## Metabolites detected in cultured porcine immature Sertoli cells by positive-mode LC-MS

Sertoli cells line the seminiferous tubules of the testis and nourish developing sperm cells. In young animals they are still immature and dividing. These cells came from pig testis and were grown in culture without added vitamin C. They served as the untreated reference in a study of how a stable vitamin C derivative reshapes Sertoli cell metabolism.

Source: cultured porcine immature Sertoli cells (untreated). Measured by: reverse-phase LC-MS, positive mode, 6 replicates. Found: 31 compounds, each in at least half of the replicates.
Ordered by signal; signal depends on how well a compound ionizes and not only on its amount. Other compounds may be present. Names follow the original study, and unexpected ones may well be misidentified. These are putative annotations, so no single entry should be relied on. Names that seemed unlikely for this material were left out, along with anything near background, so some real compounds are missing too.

Phenylalanine; AMP; Glutamic acid; Carnitine; Sphinganine; Proline; Creatine; 2-Aminoadipic acid; Methionine; Glycerophosphocholine; Nicotinamide; UMP; Glutathione; Cytidine; Aspartic acid; Inosine; ADMA; Adenosine; gamma-Glu-Glu; Guanosine; Pantothenic acid; Cys-Gly; Cysteine; Gly-Leu; CAR 3:0; Cystathionine.
Thiamine; Glucose 6-phosphate; gamma-Glu-Ala; CAR 4:0; Kynurenine.

Free amino acids such as phenylalanine, glutamate and proline lead the list. They sit alongside nucleotides and nucleosides (AMP, UMP, cytidine, inosine), the fatty-acid carrier carnitine and the antioxidant glutathione with its breakdown product Cys-Gly. Some of these, notably the essential amino acids and vitamins such as nicotinamide, pantothenate and thiamine, are also supplied by the culture medium, so their signal may partly reflect uptake from it.